Title: Small molecules in untreated industrial saponification wastewater (0.2 µm filtrate)

Raw saponification wastewater entering a treatment plant in Shandong, China, was filtered through 5 µm and then 0.2 µm membranes, and the cell-free filtrate was profiled by reverse-phase liquid chromatography–mass spectrometry. The water carries chlorinated organics such as dichloropropane, dichloroisopropyl ether and chloroacetone, plus about 23,000–26,000 mg/L chloride. The plant's microbial community was studied for bacteria that can strip halogens from such compounds.

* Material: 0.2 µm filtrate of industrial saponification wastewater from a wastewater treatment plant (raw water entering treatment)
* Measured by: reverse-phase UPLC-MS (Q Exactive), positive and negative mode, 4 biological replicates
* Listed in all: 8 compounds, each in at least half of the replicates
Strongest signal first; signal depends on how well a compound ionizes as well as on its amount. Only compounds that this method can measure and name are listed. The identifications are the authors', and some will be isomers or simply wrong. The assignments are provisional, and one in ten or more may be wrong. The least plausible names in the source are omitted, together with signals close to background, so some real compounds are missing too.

Azelaic acid; Stearic acid; 3-Isopropylmalic acid; 3-Hydroxybutyric acid; 2,3-Dihydroxyisovaleric acid; Palmitic acid; Succinic acid; Pantothenic acid.

Azelaic acid, a nine-carbon dicarboxylic acid, heads the list, followed by stearic acid and several small branched hydroxy acids such as 3-isopropylmalic and 2,3-dihydroxyisovaleric acid. Long-chain fatty acids like stearic and palmitic acid fit a waste stream from saponification. Compounds were named by accurate mass and spectral matching in an untargeted survey, and signal intensities are not directly comparable between different compounds.